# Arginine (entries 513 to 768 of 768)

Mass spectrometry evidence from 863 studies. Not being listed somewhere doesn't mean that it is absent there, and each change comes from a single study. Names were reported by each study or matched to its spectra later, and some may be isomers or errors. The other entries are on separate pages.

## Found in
feces (Taeniopygia guttata)	1 study
fine root (Taraxacum officinale)	1 study
pupa (Telenomus remus)	1 study
cultured cells (Tetraselmis chuii)	1 study
larva (Thitarodes xiaojinensis)	1 study
larva (Thitarodes xiaojinensis with Ophiocordyceps sinensis)	1 study
fruiting body (Tremella fuciformis)	1 study
cultured cells (Trichosporon asahii)	1 study
fine root (Trisetum flavescens)	1 study
anther (Triticum aestivum with Fusarium graminearum)	1 study
grain (Triticum aestivum)	1 study
leaf (Triticum aestivum with Zymoseptoria tritici)	1 study
grain (Triticum turgidum)	1 study
semen (Tursiops truncatus)	1 study
seminal plasma (Tursiops truncatus)	1 study
mycelium (Verticillium dahliae)	1 study
leaf (Vicia cracca)	1 study
fine root (Vicia cracca)	1 study
seed (Vicia faba)	1 study
stem (Vitex negundo)	1 study
grape must (Vitis vinifera with Saccharomyces cerevisiae)	1 study
cane (Vitis vinifera)	1 study
cultured cells (Yarrowia lipolytica)	1 study
leaf (Zea mays)	1 study
rhizosphere soil (microbial community with Toona sinensis)	1 study
rhizosphere soil (microbial community with Vernicia fordii)	1 study
rhizosphere soil (microbial community with Cornus wilsoniana)	1 study
rhizosphere soil (microbial community)	1 study
fermented mung bean sour liquid (microbial community with Vigna radiata)	1 study
pasture forage (microbial community)	1 study
compost (microbial community)	1 study
aerobic granular sludge (microbial community)	1 study
cultured cells (microbial community)	1 study
enrichment culture (microbial community)	1 study
facial skin (microbial community with Mus musculus)	1 study
compost (microbial community with Agaricus bisporus)	1 study
rhizosphere (microbial community with Nicotiana tabacum)	1 study
fermented soybean (microbial community with Glycine max)	1 study
fermented vegetable (microbial community with Brassica napus with Allium chrysanthum)	1 study
supragingival dental plaque (microbial community with Homo sapiens)	1 study
stinky tofu brine (microbial community with Glycine max)	1 study
coastal seawater (microbial community)	1 study
lake water (microbial community)	1 study
hindgut (microbial community with Bombus terrestris)	1 study
rhizosphere soil (microbial community with Glycine max)	1 study

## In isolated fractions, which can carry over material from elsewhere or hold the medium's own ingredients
cultured cells, culture medium (Acinetobacter lwoffii)	1 study
cultured cells, extracellular vesicles (Alicyclobacillus acidoterrestris)	1 study
cell suspension culture, soluble fraction (Arabidopsis thaliana)	1 study
cultured cells, culture medium (Aspergillus fumigatus)	1 study
cultured cells, culture medium (Bacillus subtilis)	1 study
cultured cells, culture medium (Bifidobacterium animalis)	1 study
cultured cells, culture medium (Bifidobacterium longum)	1 study
root apoplastic fluid, culture medium (Brassica rapa with Pseudomonas sp.)	1 study
root exudates (Brassica rapa)	1 study
duodenum, mucus (Camelus bactrianus)	1 study
jejunum, mucus (Camelus bactrianus)	1 study
ileum, mucus (Camelus bactrianus)	1 study
cultured cells, extracellular vesicles (Coscinodiscus radiatus)	1 study
culture medium (Enterobacter ludwigii)	1 study
cultured cells, culture medium (Enterococcus faecalis)	1 study
cultured cells, culture medium (Enterococcus faecium)	1 study
leaf, nanovesicles (Eruca vesicaria subsp. sativa)	1 study
culture medium (Escherichia coli)	1 study
cultured cells, culture medium (Escherichia coli)	1 study
root, root exudates (Glycine max)	1 study
PANC-1 cells, culture medium (Homo sapiens)	1 study
Ect1/E6E7 cells, culture medium (Homo sapiens)	1 study
Ect1/E6E7 cells, culture medium (Homo sapiens with Acinetobacter lwoffii)	1 study
blastocyst, culture medium (Homo sapiens)	1 study
glioblastoma stem cells, culture medium (Homo sapiens)	1 study
glioblastoma stem cells, culture medium (Homo sapiens with Rattus norvegicus)	1 study
adipocytes, culture medium (Homo sapiens)	1 study
gastric cancer organoids, culture medium (Homo sapiens)	1 study
red blood cells, erythrocytes (Homo sapiens)	1 study
HepaRG cells, culture medium (Homo sapiens)	1 study
hepatocytes, culture medium (Homo sapiens)	1 study
fecal microbiota, extracellular vesicles (Homo sapiens)	1 study
cultured cells, culture medium (Lacticaseibacillus rhamnosus)	1 study
cultured cells, culture medium (Lactiplantibacillus plantarum)	1 study
cultured cells, culture medium (Limosilactobacillus fermentum)	1 study
bone marrow, blood plasma (Macaca mulatta with Plasmodium knowlesi)	1 study
cultured cells, culture medium (Morganella morganii)	1 study
proximal colon, mucus (Mus musculus)	1 study
mid colon, mucus (Mus musculus)	1 study
bone marrow-derived macrophages, culture medium (Mus musculus)	1 study
MSIE cells, culture medium (Mus musculus)	1 study
root, root exudates (Musa acuminata)	1 study
seawater, dissolved metabolites (Plexaura homomalla)	1 study
cultured cells, culture medium (Proteus mirabilis)	1 study
cultured cells, culture medium (Providencia stuartii)	1 study
cultured cells, culture medium (Pseudarthrobacter oxydans)	1 study
seawater, dissolved metabolites (Pseudodiploria strigosa)	1 study
seawater, dissolved metabolites (Ramicrusta textilis)	1 study
brain organoids, culture medium (Rattus norvegicus)	1 study
cultured cells, culture medium (Rhizopus microsporus)	1 study
cultured cells, culture medium (Saccharomyces cerevisiae)	1 study
cultured cells, culture medium (Saccharomyces cerevisiae with Weissella confusa)	1 study
cultured cells, extracellular vesicles (Shewanella oneidensis)	1 study
seawater, dissolved metabolites (Siderastrea siderea)	1 study
cultured cells, culture medium (Staphylococcus aureus)	1 study
cultured cells, culture medium (Staphylococcus saprophyticus)	1 study
cultured cells, culture medium (Thalassiosira pseudonana with Polaribacter dokdonensis)	1 study
cultured cells, culture medium (Trypanosoma congolense)	1 study
culture medium (Trypanosoma congolense)	1 study
root exudates (Zostera marina)	1 study
seawater, dissolved fraction (microbial community)	1 study
in vitro gut fermenter, ascending colon compartment, culture medium (microbial community)	1 study
seawater, dissolved metabolites (microbial community)	1 study
biological soil crust, soil water (microbial community)	1 study
anaerobic digester, supernatant (microbial community)	1 study
coral reef seawater, dissolved organic matter (microbial community)	1 study

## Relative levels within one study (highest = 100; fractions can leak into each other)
Vitex negundo: stem 100, leaf 3, flower 2

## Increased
Fusarium graminearum co-culture 24 h vs 0 h — anthers of Triticum aestivum plants at flowering — 5-fold (n=3)
traumatic intracerebral hemorrhage vs controls — human blood serum — 1.7-fold (n=10)
cholecystectomy vs sham operation, 6 weeks after surgery — serum of C57BL/6 mice — 3.9-fold (n=6)
creatine transporter knockout vs wild type, both LPS-stimulated in complete medium — LPS-stimulated bone marrow-derived dendritic cells of mice — 1.6-fold (n=3)
creatine supplementation vs none, both LPS-stimulated in dialyzed-serum medium — LPS-stimulated bone marrow-derived dendritic cells of mice — 1.7-fold (n=3)
expansion stage (115 days) vs initiation stage (70 days) — bulbils of field-grown Tiegun yam (Dioscorea polystachya) — 2.3-fold (n=6)
10 µM niclosamide vs DMSO vehicle, both SARS-CoV-2-infected (24 h) — human Calu-3 lung adenocarcinoma cells — 1.7-fold (n=4)
high-fat diet vs normal chow, both under normal light/dark cycle — cecal contents of male C57BL/6J mice — 14-fold (n=6)
L-arginine-producing strain ATCC 21831 vs type strain ATCC 13032 — Corynebacterium glutamicum cells grown in CGXII medium to mid-exponential phase — 12-fold (n=4)
confrontation culture with fungal pathogen vs KH13 grown alone — mycelium of Streptomyces strain KH13 (Streptomyces virginiae) scraped from CPDA plates — 1.8-fold (n=3)
after vs before S. cerevisiae F23 cultivation in Weissella-conditioned medium — culture supernatant of Saccharomyces cerevisiae F23 vs culture supernatant of Weissella confusa AR1038 grown in YPDM, filter-sterilized — 7.2-fold (n=3)
60 PSU vs 35 PSU salinity (24 h) — cells of Thalassiosira pseudonana CCMP 1335 cultures — 6.8-fold (n=5)
60 PSU vs 35 PSU salinity (96 h) — cells of Thalassiosira pseudonana CCMP 1335 cultures — 4.5-fold (n=4)
stationary phase (1 d) vs exponential phase, on glucose — Escherichia coli K-12 cells grown in shake flasks — 7.2-fold (n=3)
stationary phase (3 d) vs exponential phase, on glucose — Escherichia coli K-12 cells grown in shake flasks — 2.5-fold (n=3)
cobalamin limitation vs cobalamin replete, both under low light — cultures of the diatom Thalassiosira pseudonana CCMP1335 — 1.6-fold (n=3)
cobalamin limitation vs cobalamin replete, both under saturating light — cultures of the diatom Thalassiosira pseudonana CCMP1335 — 2.9-fold (n=3)
saturating light vs low light, both cobalamin replete — cells of the diatom Navicula (Fistulifera) pelliculosa CCMP 543 filtered from exponential-phase cultures — 4.1-fold (n=3)
live P. distasonis culture vs heat-killed inoculum (24 h in BHI) — BHI culture supernatant of Parabacteroides distasonis NSP007 — 1.7-fold (n=3)
non-absorbable antibiotics vs saline, both after total lung irradiation — feces of mice — 3.3-fold (n=6)
Rhizopus microsporus var. rhizopodiformis gavage vs PBS gavage — feces of mice — 2.8-fold (n=5)
DSS-induced colitis vs untreated control — feces of adult C57BL/6J mice — 21-fold (n=8)
antibiotic cocktail (3 days) vs untreated — faeces of 8-week-old male C57BL/6 mice — 2-fold (n=38)
inflammatory bowel disease vs healthy controls — human feces — 2.4-fold (n=43)
antibiotic treatment vs untreated — feces of female C57BL/6J mice — 47-fold (n=8)
white vs full red stage, FaCMT3 mutant fruit — fruit of cultivated strawberry (Fragaria x ananassa 'Benihoppe') — 2.4-fold (n=6)
280 vs 0 kg N/ha applied nitrogen, ADAS Rosemaund 2015 — groats of field-grown oat (Avena sativa) cultivars Balado, Gerald, Mascani and Tardis — 2-fold (n=11)
hyperandrogenic PCOS vs normo-androgenic PCOS — granulosa cells from human ovarian follicles collected at oocyte retrieval — 1.6-fold (n=13)
doxycycline-induced SLC7A3 overexpression vs uninduced — human HEK293 Jump-In T-REx cells with doxycycline-inducible SLC7A3 — 2.8-fold (n=6, technical repeats)
3-bromopyruvate (2 h) vs water vehicle — human Hep-G2 hepatoblastoma cells — 1.5-fold (n=4)
phenanthrene-9,10-dione (2 h) vs DMSO vehicle — human Hep-G2 hepatoblastoma cells — 1.7-fold (n=4)
FCCP (2 h) vs DMSO vehicle — human Hep-G2 hepatoblastoma cells — 1.5-fold (n=4)
menadione (2 h) vs DMSO vehicle — human Hep-G2 hepatoblastoma cells — 2.2-fold (n=4)
antimycin A (2 h) vs DMSO vehicle — human Hep-G2 hepatoblastoma cells — 2.9-fold (n=4)
ccRCC tumour vs adjacent normal kidney — surgically resected human kidney tissue from clear cell renal cell carcinoma patients — 1.6-fold (n=11)
ino80 mutant vs wild type, 0 h after inoculation — leaves of 5-6-week-old Arabidopsis thaliana plants — 2.7-fold (n=6)
ino80 mutant vs wild type, 6 h after Botrytis cinerea inoculation — leaves of 5-6-week-old Arabidopsis thaliana plants — 1.9-fold (n=6)
ino80 mutant vs wild type, 12 h after Botrytis cinerea inoculation — leaves of 5-6-week-old Arabidopsis thaliana plants — 2.3-fold (n=6)
P. syringae infection 12 h vs 0 h, Col-0 — rosette leaves of four-week-old Arabidopsis thaliana plants — 1.5-fold (n=6)
Zymoseptoria tritici inoculated vs mock-inoculated, 3 days after inoculation — third leaves of Triticum aestivum cv. Alixan plants — 4.2-fold (n=9)
Zymoseptoria tritici inoculated vs mock-inoculated, 13 days after inoculation — third leaves of Triticum aestivum cv. Alixan plants — 1.8-fold (n=9)
ethylene via ethephon (72 h) vs water control — leaves of 1-month-old soybean (Glycine max cv. Daewon) plants — 10-fold (n=4)
P. syringae DC3000 vs mock (72 h), wild type Col-0 — leaves of 5-week-old Arabidopsis thaliana plants (Col-0 background) — 1.9-fold (n=4)
P. syringae DC3000 vs mock (72 h), med16 mutant — leaves of 5-week-old Arabidopsis thaliana plants (Col-0 background) — 3.3-fold (n=4)
P. syringae DC3000 vs mock (72 h), med18 mutant — leaves of 5-week-old Arabidopsis thaliana plants (Col-0 background) — 2-fold (n=4)
P. syringae DC3000 vs mock (24 h), med25 mutant — leaves of 5-week-old Arabidopsis thaliana plants (Col-0 background) — 1.8-fold (n=4); this study has 6 more such comparisons
6 months vs 0 months of storage at 2 °C, cultivar Yanlong — kernels of Chinese chestnut (Castanea mollissima) nuts stored at 2 °C — 5.2-fold (n=3)
6 months vs 0 months of storage at 2 °C, cultivar Yanshanzaofeng — kernels of Chinese chestnut (Castanea mollissima) nuts stored at 2 °C — 5.4-fold (n=3)
4-day antibiotics vs untreated, proximal colon — mucus layer scraped from the proximal colon of mice — 3.8-fold (n=8)
45 vs 30 days after anthesis, grain cultivar QiDou No.2 — developing seeds of Vicia faba — 8.3-fold (n=6)
45 vs 30 days after anthesis, vegetable cultivar TongCanXian No.7 — developing seeds of Vicia faba — 14-fold (n=6)
cultivar Emerald Tassels vs Coral Fountain — mature grains of Amaranthus caudatus — 1.6-fold (n=3)
mto1 mutant vs wild type — aerial parts of 18-day-old Arabidopsis thaliana Col-0 seedlings grown on MS agar with 1% sucrose — 2.2-fold (n=13)
gastric epithelial Odc knockout vs wild type — gastric tissue of male C57BL/6 mice — 14-fold (n=4)
120 d storage at 5 °C vs at harvest — taproots of greenhouse-grown sugarbeet (Beta vulgaris) plants — 4.2-fold (n=6)
40 d storage at 12 °C vs at harvest — taproots of greenhouse-grown sugarbeet (Beta vulgaris) plants — 3.2-fold (n=6)
120 d storage at 12 °C vs at harvest — taproots of greenhouse-grown sugarbeet (Beta vulgaris) plants — 5.1-fold (n=6)

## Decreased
10 mM lactic acid vs control medium (12 days) — human T cells expanded in culture from peripheral blood mononuclear cells after anti-CD3/CD28 activation — 1.6-fold (n=4)
acute GVHD onset vs no GVHD (day 90), allogeneic stem cell transplant recipients — human EDTA blood plasma from adults in HLA-identical sibling stem cell transplant pairs — 1.5-fold (n=26)
transplant recipients at acute GVHD onset vs healthy sibling donors — human EDTA blood plasma from adults in HLA-identical sibling stem cell transplant pairs — 1.9-fold (n=26)
30 days after discharge vs acute COVID-19 — blood plasma of patients with non-severe COVID-19 — 1.5-fold (n=40)
day of calving vs 21 days prepartum — blood plasma of multiparous Holstein dairy cows — 1.6-fold (n=22)
gefitinib vs untreated, in NSCLC model — serum of mice — 3.1-fold (n=8)
critical vs asymptomatic COVID-19 — serum of adult COVID-19 patients without major comorbidities — 2.3-fold (n=5)
fatal vs asymptomatic COVID-19 — serum of adult COVID-19 patients without major comorbidities — 2.1-fold (n=16)
summer heat stress vs normal conditions, heifers — blood serum of Holstein dairy cattle — 2.1-fold (n=6)
LPS (4 h) then ATP (30 min) vs unstimulated, wild type — culture supernatant of mouse bone marrow-derived macrophages — 1.8-fold (n=8)
Coxsackievirus A6 infection (3 dpi) vs uninfected — brain of ICR mice — 1.7-fold (n=6)
Coxsackievirus A6 infection (5 dpi) vs uninfected — brain of ICR mice — 1.8-fold (n=6)
broth after Fusobacterium mortiferum growth vs uninoculated broth — brain heart infusion broth culture medium of Fusobacterium mortiferum ATCC 25557 — 3.2-fold (n=4)
80 µmol/L gadolinium (8 days) vs normal medium — Euglena gracilis cultured cells — 28-fold (n=3)
uric acid (6400 µmol/L, 48 h) vs MRS medium alone — conditioned MRS medium of Lacticaseibacillus rhamnosus M2b cultures — 1.7-fold (n=6)
Weissella confusa-conditioned medium vs fresh YPDM — culture supernatant of Saccharomyces cerevisiae F23 — 13-fold (n=3)
Sphingomonas paucimobilis-conditioned vs uninoculated LB medium — LB broth culture supernatant for Sphingomonas paucimobilis — 1.9-fold (n=3)
nitrogen stress vs nutrient replete — cultured cells of the coccolithophore Gephyrocapsa oceanica RCC1303 — 4.2-fold (n=3)
nitrogen stress vs nutrient replete — cultured cells of the raphidophyte Heterosigma akashiwo CCMP2393 — 1.7-fold (n=3)
nitrogen stress vs nutrient replete — cultured cells of the haptophyte Prymnesium (Chrysochromulina) polylepis CCMP1757 — 2.8-fold (n=3)
spxB mutant vs wild type — Streptococcus pneumoniae D39 cells grown in chemically defined medium — 3.5-fold (n=6)
spxB lctO double mutant vs wild type — Streptococcus pneumoniae D39 cells grown in chemically defined medium — 2.9-fold (n=6)
NCM3722 vs BW25113, both on glucose — Escherichia coli K-12 cells grown in shake flasks — 2.7-fold (n=3)
ccpE deletion vs none, both in citB transposon mutant — Staphylococcus aureus Newman cells grown 12 h in TSB — 2.1-fold (n=6)
adapted citZ mutant vs initial transformant, both carrying pD4-19 — Staphylococcus aureus RN4220 cells grown 5 h in basic medium — 2.4-fold (n=3)
Marinobacter sp. CS1 filtrate vs control medium, old cells — cells of the diatom Coscinodiscus radiatus RCC 7277 (intracellular metabolites) — 4.4-fold (n=5)
Mameliella sp. CS4 filtrate vs control medium, old cells — cells of the diatom Coscinodiscus radiatus RCC 7277 (intracellular metabolites) — 3.2-fold (n=5)
60 min nitrogen starvation vs before starvation — wild-type Schizosaccharomyces pombe 972 h- cells grown in EMM2 medium — 3.4-fold (n=3)
UV-B for 3 h vs control light at 3 h — Mesotaenium endlicherianum SAG 12.97 cells grown on solid medium — 2-fold (n=3)
3 h UV-B vs control light, at 4 h — Mesotaenium endlicherianum SAG 12.97 cells grown on solid medium — 1.7-fold (n=3)
3 h UV-B vs control light, at 6 h — Mesotaenium endlicherianum SAG 12.97 cells grown on solid medium — 2-fold (n=3)
90 vs 30 days after pollination — embryos of developing Juglans mandshurica fruit — 150-fold (n=3)
oral live C. muridarum vs SPG control, day 7 — feces of female C57BL/6J mice — 2.6-fold (n=6)
Saccharomyces boulardii vs none, both with acute pancreatitis — feces of C57BL/6 mice with cerulein-induced acute pancreatitis — 3.9-fold (n=5)
bacterial colonization vs germ-free, at 9 weeks — feces of gnotobiotic C57BL/6J mice — 9.4-fold (n=4)
bacteria plus yeast colonization vs germ-free, at 9 weeks — feces of gnotobiotic C57BL/6J mice — 9.5-fold (n=4)
paeonol 100 mg/kg vs vehicle, both with 3% DSS colitis — feces of male BALB/c mice — 2.3-fold (n=8)
sulfasalazine 500 mg/kg vs vehicle, both with 3% DSS colitis — feces of male BALB/c mice — 2.3-fold (n=8)
96 h vs 0 h of Lactococcus lactis milk fermentation — cow milk fermented by Lactococcus lactis kefir isolates — 2.5-fold (n=11)
24 h vs 1 h of fermentation — mung bean sour liquid, a traditionally fermented food — 2.5-fold (n=6)
day 5 pre-fermentation vs day 0 steamed beans — black soybeans during Sojae Semen Praeparatum fermentation — 4.3-fold (n=3)
day 20 post-fermentation vs day 0 steamed beans — black soybeans during Sojae Semen Praeparatum fermentation — 9-fold (n=3)
multiplex Hd2/Hd4/Hd5/GS3/GN1a/Sd1 mutant vs wild type — dehusked grain of Hassawi red rice (Oryza sativa) — 2.3-fold (n=3)
myocardial ischemia-reperfusion (infarct border zone) vs sham — left ventricular myocardium of male C57BL/6J mice — 1.9-fold (n=8)
arginine-free medium (24 h) vs normal medium — rat INS-1 pancreatic beta-cells — 27-fold (n=6)
dietary Cetobacterium somerae LY-01 vs none, both on a high-fat diet — intestinal contents of largemouth bass (Micropterus salmoides) — 1.8-fold (n=6)
unilateral ischemia-reperfusion vs sham surgery (day 10) — kidney of adult male C57BL/6 mice — 3.1-fold (n=4)
noon (12:00) vs night (2:00) sampling — phytoplankton from Lake Taihu surface water collected with a 20 µm net — 2.4-fold (n=4)
L4 larvae (from dolphin) vs L3 larvae (from hake) — whole larvae of the parasitic nematode Anisakis simplex — 57-fold (n=4)
virulent Psm ES4326 vs mock infiltration (48 h), local leaves — infiltrated local rosette leaves of 4-5-week-old Arabidopsis thaliana Col-0 plants — 2.4-fold (n=6)
esca scorched vs chlorotic leaves — leaves of field-grown Vitis vinifera 'Malvasia Fina' vines — 2.1-fold (n=6)
rhamnolipid Rh-Est-C12 vs mock spray, both inoculated with Z. tritici, 5 days after treatment — third leaves of Triticum aestivum cv. Alixan plants — 4.3-fold (n=9)
LPS-induced acute lung injury vs PBS — lung tissue of mice — 1.6-fold (n=10)
2 mM butyrate (2 days) vs untreated — immortalized mouse small intestinal epithelial (MSIE) cells — 1.6-fold (n=4)
GABA during elicitation vs no GABA, both M1-polarized for 12 h — thioglycolate-elicited peritoneal macrophages of mice, adherence-purified in culture — 3.8-fold (n=6)
M1 polarization with LPS ± IFN-γ (12 h) vs unpolarized, both after GABA — thioglycolate-elicited peritoneal macrophages of mice, adherence-purified in culture — 5.8-fold (n=6)
amphotericin B-resistant line A vs parental wild type — cultured Leishmania mexicana M379 promastigotes — 1.7-fold (n=4)
clenbuterol (5 days) vs regular water, both overnight fasted — quadriceps muscle of adult male C57BL/6NTac mice — 1.6-fold (n=7)
58 h vs 10 h fasting — red blood cells separated from blood of healthy young human volunteers — 1.5-fold (n=4)
fourth vs first sampling (60 days later), monocropping — roots of Paeonia lactiflora (white peony) plants — 5.8-fold (n=3)
fourth vs first sampling (60 days later), tea intercropping — roots of Paeonia lactiflora (white peony) plants — 52-fold (n=3)
200 mM NaCl vs water (1 day) — roots of Cucurbita pepo cv. Xinhu 105 seedlings — 2.7-fold (n=3)
flowering vs vegetative stage (root) — roots of Peucedanum praeruptorum plants — 3.5-fold (n=3)
fruiting vs vegetative stage (root) — roots of Peucedanum praeruptorum plants — 6.7-fold (n=3)
intensive feeding on total mixed ration vs pasture grazing (60 days) — rumen fluid of Zhongdian yaks — 4.6-fold (n=7)
glutinous cultivar GJH1 vs non-glutinous cultivar BTx623 — developing grains of Sorghum bicolor 32 days after flowering — 2.3-fold (n=3)
14 vs 7 days after flowering, cultivar 9311 — developing grains of field-grown rice (Oryza sativa) — 2.1-fold (n=4)
cultivar Hopi Red Dye vs Golden Giant — mature grains of Amaranthus cruentus — 1.7-fold (n=3)
2-day recovery after heat vs unstressed control — whole 11-day-old Arabidopsis thaliana Col-0 seedlings grown on agar plates — 1.9-fold (n=3)
acute wound edge day 1 vs unwounded skin — skin biopsies from the lower leg of older human adults — 1.6-fold (n=13)
fruiting vs vegetative stage (stem) — stems of Peucedanum praeruptorum plants — 2.4-fold (n=3)
30 days vs 0 days of fermentation — Changsha stinky tofu fermentation brine — 5.6-fold (n=6)
45 days vs 0 days of fermentation — Changsha stinky tofu fermentation brine — 3.6-fold (n=6)
60 days vs 0 days of fermentation — Changsha stinky tofu fermentation brine — 39-fold (n=6)

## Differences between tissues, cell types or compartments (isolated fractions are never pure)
calyx vs pericarp — Capsicum annuum — 23-fold lower (n=3)
colonic vs duodenal contents, control mice — Mus musculus — 5.3-fold lower (n=6)
flower vs stem — Vitex negundo — 47-fold lower (n=3)
descending colon vs ascending colon compartment — culture supernatant from the descending colon compartment of a SHIME in vitro gut fermenter inoculated with human feces vs culture supernatant from the ascending colon compartment of a SHIME in vitro gut fermenter inoculated with human feces — 480-fold lower (n=26)
transverse colon vs ascending colon compartment — culture supernatant from the transverse colon compartment of a SHIME in vitro gut fermenter inoculated with human feces vs culture supernatant from the ascending colon compartment of a SHIME in vitro gut fermenter inoculated with human feces — 180-fold lower (n=26)
liver vs dorsal skin, both after ethanol alone — Mus musculus — 11-fold lower (n=3)
red blood cells vs plasma, after 10 h fasting — Homo sapiens — 1.9-fold lower (n=4)
red blood cells vs plasma — Homo sapiens — 1.8-fold lower (n=3)
red blood cell fraction vs plasma — Homo sapiens — 1.7-fold lower (n=4)
root vs leaf, vegetative stage — Peucedanum praeruptorum — 34-fold higher (n=3)
seed vs pericarp — Capsicum annuum — 2.8-fold lower (n=3)
stem vs leaf — Vitex negundo — 31-fold higher (n=3)
stem vs leaf, vegetative stage — Peucedanum praeruptorum — 23-fold higher (n=3)